## Riboflavin (entries 1 to 258 of 517)

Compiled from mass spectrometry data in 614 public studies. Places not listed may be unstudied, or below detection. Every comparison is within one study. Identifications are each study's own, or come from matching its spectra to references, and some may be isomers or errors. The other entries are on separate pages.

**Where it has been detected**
feces (Mus musculus) — 48 studies
feces (Homo sapiens) — 40 studies
blood serum (Mus musculus) — 34 studies
liver (Mus musculus) — 31 studies
blood serum (Homo sapiens) — 14 studies
cecal contents (Mus musculus) — 12 studies
blood plasma (Homo sapiens) — 11 studies
urine (Homo sapiens) — 10 studies
colon contents (Mus musculus) — 10 studies
rumen fluid (Bos taurus) — 9 studies
blood plasma (Mus musculus) — 9 studies
cecal contents (Gallus gallus) — 7 studies
brain (Mus musculus) — 7 studies
intestinal contents (Mus musculus) — 6 studies
milk (Bos taurus) — 5 studies
colon (Mus musculus) — 5 studies
heart (Mus musculus) — 5 studies
blood plasma (Rattus norvegicus) — 5 studies
feces (Rattus norvegicus) — 5 studies
blood serum (Rattus norvegicus) — 5 studies
blood serum (Bos taurus) — 4 studies
hippocampus (Mus musculus) — 4 studies
head (Drosophila melanogaster) — 3 studies
cultured cells (Escherichia coli) — 3 studies
saliva (Homo sapiens) — 3 studies
gastrocnemius muscle (Mus musculus) — 3 studies
kidney (Mus musculus) — 3 studies
bone marrow-derived macrophages (Mus musculus) — 3 studies
cecal contents (Rattus norvegicus) — 3 studies
liver (Rattus norvegicus) — 3 studies
leaf (Solanum tuberosum) — 3 studies
cultured cells (Staphylococcus aureus) — 3 studies
leaf (Arabidopsis thaliana) — 2 studies
cultured cells (Bacillus siamensis) — 2 studies
leaf (Camellia sinensis) — 2 studies
rumen fluid (Capra hircus) — 2 studies
seed (Chenopodium quinoa) — 2 studies
intestinal contents (Cyprinus carpio) — 2 studies
root (Glycine max) — 2 studies
HEK293 cells (Homo sapiens) — 2 studies
cultured cells (Klebsiella pneumoniae) — 2 studies
intestinal contents (Larimichthys crocea) — 2 studies
lung (Mus musculus) — 2 studies
testis (Mus musculus) — 2 studies
placenta (Mus musculus) — 2 studies
RAW264.7 cells (Mus musculus) — 2 studies
tumor-associated macrophages (Mus musculus) — 2 studies
liver (Oncorhynchus mykiss) — 2 studies
rumen fluid (Ovis aries) — 2 studies
esophagus (Rattus norvegicus) — 2 studies
cultured cells (Salmonella enterica) — 2 studies
cultured cells (Schizosaccharomyces pombe) — 2 studies
leaf (Solanum lycopersicum) — 2 studies
blood serum (Sus scrofa) — 2 studies
feces (Sus scrofa) — 2 studies
colon contents (Sus scrofa) — 2 studies
milk (Sus scrofa) — 2 studies
larva (Thitarodes xiaojinensis with Ophiocordyceps sinensis) — 2 studies
bloodstream form (Trypanosoma brucei) — 2 studies
leaf (Vitis vinifera) — 2 studies
whey (Acetobacter fabarum with Lactococcus lactis with Bos taurus) — 1 study
whey (Acetobacter ghanensis with Lactococcus lactis with Bos taurus) — 1 study
cultured cells (Acidithiobacillus ferrooxidans) — 1 study
mycelium (Acrophialophora levis) — 1 study
intestinal contents (Acrossocheilus fasciatus) — 1 study
salivary gland (Aedes aegypti) — 1 study
skin (Ahaetulla prasina) — 1 study
cultured cells (Alexandrium pacificum) — 1 study
leaf (Amaranthus caudatus) — 1 study
leaf (Amaranthus cruentus) — 1 study
leaf (Amaranthus hypochondriacus) — 1 study
forelimb (Ambystoma mexicanum) — 1 study
jejunal contents (Anas platyrhynchos) — 1 study
feces (Andrias davidianus) — 1 study
whole body (Anopheles coluzzii with Plasmodium falciparum) — 1 study
brain (Apis mellifera) — 1 study
hindgut (Apis mellifera) — 1 study
abdomen (Apis mellifera) — 1 study
hemolymph (Apis mellifera) — 1 study
liver (Aquarana catesbeiana) — 1 study
leaf (Arabidopsis lyrata) — 1 study
root (Arabidopsis thaliana) — 1 study
leaf (Arabidopsis thaliana with Botrytis cinerea) — 1 study
whole plant (Arabidopsis thaliana) — 1 study
leaf (Arabidopsis thaliana with Pseudomonas syringae) — 1 study
cell suspension culture (Arabidopsis thaliana) — 1 study
mycelium (Aspergillus fumigatus) — 1 study
thallus (Athalamia hyalina) — 1 study
polyp (Aurelia coerulea) — 1 study
polyp (Aurelia coerulea with Bacillus paramycoides) — 1 study
leaf (Avena sativa) — 1 study
coelomic fluid (Azumapecten farreri) — 1 study
taproot (Beta vulgaris) — 1 study
brain (Bombus terrestris) — 1 study
hemolymph (Bombus terrestris) — 1 study
midgut (Bombyx mori) — 1 study
whole organism (Bombyx mori) — 1 study
Malpighian tubules (Bombyx mori) — 1 study
whole larva (Bombyx mori) — 1 study
lung (Bos grunniens) — 1 study
liver (Bos grunniens) — 1 study
rumen fluid (Bos grunniens) — 1 study
milk (Bos grunniens) — 1 study
jejunum (Bos grunniens) — 1 study
jejunum (Bos grunniens with Escherichia coli) — 1 study
jejunum (Bos grunniens with Escherichia coli with Pediococcus pentosaceus) — 1 study
liver (Bos taurus) — 1 study
rectal contents (Bos taurus) — 1 study
MDBK cells (Bos taurus) — 1 study
jejunal contents (Bos taurus) — 1 study
feces (Bos taurus) — 1 study
colostrum (Bos taurus) — 1 study
mesophyll cells (Brassica napus) — 1 study
guard cells (Brassica napus) — 1 study
root (Brassica rapa) — 1 study
milk (Bubalus bubalis) — 1 study
young adult (Caenorhabditis elegans) — 1 study
cultured cells (Candida albicans) — 1 study
ovary (Canis lupus familiaris) — 1 study
inflorescence (Cannabis sativa) — 1 study
blood plasma (Capra hircus) — 1 study
rectal contents (Capra hircus) — 1 study
milk (Capra hircus) — 1 study
blood serum (Capra hircus) — 1 study
ovary (Capra hircus) — 1 study
uterus (Capra hircus) — 1 study
shoot apical meristem (Carica papaya) — 1 study
feces (Cervus elaphus) — 1 study
antler tip mesenchyme (Cervus nippon) — 1 study
cultured cells (Chaetoceros affinis) — 1 study
seed (Chenopodium album) — 1 study
seed (Chenopodium formosanum) — 1 study
leaf (Chimonobambusa quadrangularis) — 1 study
cultured cells (Chromochloris zofingiensis) — 1 study
fruit pith (Citrus reticulata) — 1 study
pistil (Clematis) — 1 study
sperm (Crassostrea gigas) — 1 study
oocytes (Crassostrea gigas) — 1 study
mycelium (Cytospora chrysosperma) — 1 study
xylem (Dalbergia odorifera) — 1 study
larva (Danio rerio) — 1 study
mycelium (Diaporthe nobilis with Bacillus velezensis) — 1 study
bulbil (Dioscorea polystachya) — 1 study
carcass (Drosophila melanogaster) — 1 study
whole body (Drosophila melanogaster) — 1 study
hemolymph (Drosophila melanogaster) — 1 study
muscle (Drosophila melanogaster) — 1 study
intestine (Eleutheronema tetradactylum) — 1 study
liver (Eleutheronema tetradactylum) — 1 study
epidermis (Epinephelus fuscoguttatus x Epinephelus lanceolatus) — 1 study
milk (Equus caballus) — 1 study
cultured cells (Euglena gracilis) — 1 study
feces (Felis catus) — 1 study
fruit (Fragaria x ananassa) — 1 study
blood plasma (Gallus gallus) — 1 study
blood plasma (Gallus gallus with Mycoplasma synoviae) — 1 study
intestinal contents (Gallus gallus) — 1 study
blood serum (Gallus gallus) — 1 study
cecum (Gallus gallus) — 1 study
jejunal contents (Gallus gallus) — 1 study
feces (Gallus gallus) — 1 study
liver (Gallus gallus) — 1 study
subcutaneous adipose tissue (Gallus gallus domesticus) — 1 study
tuber (Gastrodia elata with Heyndrickxia coagulans) — 1 study
cultured cells (Gephyrocapsa oceanica) — 1 study
leaf (Ginkgo biloba) — 1 study
mycelium (Glomerella cingulata) — 1 study
leaf (Glycine max) — 1 study
seed (Glycine max) — 1 study
stem (Glycine max) — 1 study
cultured cells (Hannaella zeae) — 1 study
HONE-1 cells (Homo sapiens) — 1 study
colorectal tumor (Homo sapiens) — 1 study
HCT116 cells (Homo sapiens) — 1 study
H1792 cells (Homo sapiens) — 1 study
bronchoalveolar lavage fluid (Homo sapiens) — 1 study
colostrum (Homo sapiens) — 1 study
U2OS cells (Homo sapiens) — 1 study
dried blood spot (Homo sapiens) — 1 study
HepG2 cells (Homo sapiens) — 1 study
diabetic foot ulcer (Homo sapiens with Staphylococcus aureus) — 1 study
THLE-2 cells (Homo sapiens) — 1 study
breast milk (Homo sapiens) — 1 study
skin fibroblasts (Homo sapiens) — 1 study
glioma cells (Homo sapiens) — 1 study
kidney (Homo sapiens) — 1 study
biliary organoids (Homo sapiens) — 1 study
gastric cancer cell lines (Homo sapiens) — 1 study
AGS cells (Homo sapiens with Helicobacter pylori) — 1 study
AGS cells (Homo sapiens with Helicobacter pylori with Latilactobacillus sakei) — 1 study
AGS cells (Homo sapiens) — 1 study
corneal epithelial cells (Homo sapiens) — 1 study
corneal epithelial cells (Homo sapiens with Panax notoginseng) — 1 study
A2780/DDP cells (Homo sapiens) — 1 study
breast (Homo sapiens) — 1 study
Ramos cells (Homo sapiens) — 1 study
PC-3M cells (Homo sapiens) — 1 study
HEK293T cells (Homo sapiens) — 1 study
patient-derived xenograft tumor (Homo sapiens with Mus musculus) — 1 study
breast tumor (Homo sapiens) — 1 study
meconium (Homo sapiens) — 1 study
MIA PaCa-2 cells (Homo sapiens) — 1 study
oropharynx (Homo sapiens) — 1 study
uterine fluid (Homo sapiens) — 1 study
SCC13 cells (Homo sapiens) — 1 study
MCF-7 cells (Homo sapiens) — 1 study
MDA-MB-231 cells (Homo sapiens) — 1 study
activated T cells (Homo sapiens) — 1 study
glioblastoma xenograft (Homo sapiens with Mus musculus) — 1 study
H9 embryonic stem cells (Homo sapiens) — 1 study
ascending aorta (Homo sapiens) — 1 study
colorectum (Homo sapiens) — 1 study
pancreas (Homo sapiens) — 1 study
Panc 10.05 cells (Homo sapiens) — 1 study
ISE6 cells (Ixodes scapularis) — 1 study
ISE6 cells (Ixodes scapularis with Anaplasma phagocytophilum) — 1 study
ISE6 cells (Ixodes scapularis with Borrelia burgdorferi) — 1 study
ISE6 cells (Ixodes scapularis with Rickettsia buchneri) — 1 study
leaf (Kandelia obovata) — 1 study
cultured cells (Komagataella phaffii) — 1 study
cultured cells (Lactiplantibacillus plantarum) — 1 study
fermented milk (Lactococcus lactis with Bos taurus) — 1 study
whey (Lactococcus lactis with Bos taurus) — 1 study
hemolymph plasma (Litopenaeus vannamei with Vibrio parahaemolyticus) — 1 study
bud (Lycium barbarum) — 1 study
forewing (Lycorma delicatula) — 1 study
anterior insular cortex (Macaca fascicularis) — 1 study
parietal cortex (Macaca fascicularis) — 1 study
primary visual cortex (Macaca fascicularis) — 1 study
colon (Macaca fascicularis) — 1 study
hemolymph (Macrobrachium rosenbergii) — 1 study
hepatopancreas (Macrobrachium rosenbergii) — 1 study
flower bud (Malus domestica) — 1 study
thallus (Mannia fragrans) — 1 study
root (Medicago sativa) — 1 study
leaf (Medicago sativa) — 1 study
cultured cells (Mesorhizobium metallidurans) — 1 study
cultured cells (Mesotaenium endlicherianum) — 1 study
cultured cells (Microcystis aeruginosa) — 1 study
intestinal contents (Micropterus salmoides) — 1 study
glioblastoma (Mus musculus) — 1 study
chondrocytes (Mus musculus) — 1 study
duodenal contents (Mus musculus) — 1 study
jejunal contents (Mus musculus) — 1 study
ileal contents (Mus musculus) — 1 study
feces (Mus musculus with Romboutsia ilealis) — 1 study
enthesis interstitial fluid (Mus musculus) — 1 study
lung (Mus musculus with Aspergillus fumigatus) — 1 study
brown adipocytes (Mus musculus) — 1 study
sperm (Mus musculus) — 1 study
B16 cells (Mus musculus) — 1 study
oral squamous cell carcinoma (Mus musculus) — 1 study
femur (Mus musculus) — 1 study
heart left ventricle (Mus musculus) — 1 study
feces (Mus musculus with Rhizopus microsporus) — 1 study
hepatocellular carcinoma (Mus musculus) — 1 study
jejunum (Mus musculus) — 1 study
medial prefrontal cortex (Mus musculus) — 1 study